## PI 36:3

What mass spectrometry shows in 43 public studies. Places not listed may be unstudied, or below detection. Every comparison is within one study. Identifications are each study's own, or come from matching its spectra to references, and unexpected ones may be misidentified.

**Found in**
• blood plasma (Homo sapiens) [6 studies]
• liver (Mus musculus) [4 studies]
• blood serum (Homo sapiens) [3 studies]
• heart (Mus musculus) [3 studies]
• colon contents (Mus musculus) [2 studies]
• whole body (Anopheles coluzzii with Plasmodium falciparum) [1 study]
• wing (Bombyx mori) [1 study]
• liver (Canis lupus familiaris) [1 study]
• CHO-K1 cells (Cricetulus griseus) [1 study]
• fruit (Fragaria x ananassa) [1 study]
• MDA-MB-468 cells (Homo sapiens) [1 study]
• Huh7 cells (Homo sapiens) [1 study]
• skeletal muscle (Homo sapiens) [1 study]
• iPSC-derived brain organoids (Homo sapiens) [1 study]
• heart left ventricle (Homo sapiens) [1 study]
• neuroblastoma PDX-derived organoid cells (Homo sapiens) [1 study]
• A549 cells (Homo sapiens) [1 study]
• A549 cells (Homo sapiens with Alphainfluenzavirus influenzae) [1 study]
• breast milk (Homo sapiens) [1 study]
• esophageal squamous cell carcinoma cells (Homo sapiens) [1 study]
• brain organoids (Homo sapiens) [1 study]
• OVCAR-8 cells (Homo sapiens) [1 study]
• promastigotes (Leishmania donovani) [1 study]
• gastrocnemius muscle (Mus musculus) [1 study]
• blood plasma (Mus musculus) [1 study]
• blood serum (Mus musculus) [1 study]
• hepatocytes (Mus musculus) [1 study]
• brown adipose tissue (Mus musculus) [1 study]
• colon contents (Mus musculus with Trichinella spiralis) [1 study]
• alveolar macrophages (Mus musculus) [1 study]
• ovary (Mytilus edulis) [1 study]
• testis (Mytilus edulis) [1 study]
• cultured cells (Schizosaccharomyces pombe) [1 study]

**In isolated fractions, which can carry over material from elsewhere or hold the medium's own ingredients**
• hepatocytes, lipid droplets (Mus musculus) [1 study]

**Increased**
• human OVCAR-8 ovarian carcinoma cells; MBOAT7 sgRNA vs non-targeting sgRNA, both in non-targeting control background: 2-fold (n=3)

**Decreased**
• liver of mice; methionine-choline deficient diet vs control diet: 17-fold (n=6)

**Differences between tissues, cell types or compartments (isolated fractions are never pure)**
• Mytilus edulis; ovary vs testis: 11-fold higher (n=43)